# Bile acid composition of liver from chow-fed male C57BL/6J mice

Livers were collected from male C57BL/6J mice fed chow ad libitum for 12 weeks and fasted overnight before sacrifice. Bile acids were measured by targeted liquid chromatography–tandem mass spectrometry. Mouse liver makes muricholic acids in addition to cholic acid, and conjugates bile acids mainly with taurine.

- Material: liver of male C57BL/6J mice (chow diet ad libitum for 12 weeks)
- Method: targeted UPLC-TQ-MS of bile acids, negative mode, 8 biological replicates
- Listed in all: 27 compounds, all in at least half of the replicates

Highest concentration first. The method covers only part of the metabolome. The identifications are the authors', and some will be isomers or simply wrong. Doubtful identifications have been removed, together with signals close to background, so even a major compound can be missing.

- Taurocholic acid
- Tauro-omega-muricholic acid
- Tauro-beta-muricholic acid
- Taurodeoxycholic acid
- Tauro-alpha-muricholic acid
- beta-Muricholic acid
- Tauroursodeoxycholic acid
- omega-Muricholic acid
- alpha-Muricholic acid
- Cholic acid
- Taurochenodeoxycholic acid
- Hyodeoxycholic acid
- Ursodeoxycholic acid
- 3-Oxocholic acid
- Chenodeoxycholic acid
- Deoxycholic acid
- Taurolithocholic acid
- Hyocholic acid
- 7-Ketodeoxycholic acid
- Dehydrolithocholic acid
- Isodeoxycholic acid
- Isoursodeoxycholic acid
- Lithocholic acid
- Glycocholic acid
- 6,7-Diketolithocholic acid
- Glycodeoxycholic acid
- Glycochenodeoxycholic acid

Taurocholic acid and the taurine conjugates of omega- and beta-muricholic acid dominate, as expected for mouse liver. Glycine conjugates are at trace levels. Secondary bile acids returned from the gut, such as taurodeoxycholic acid, are also detected.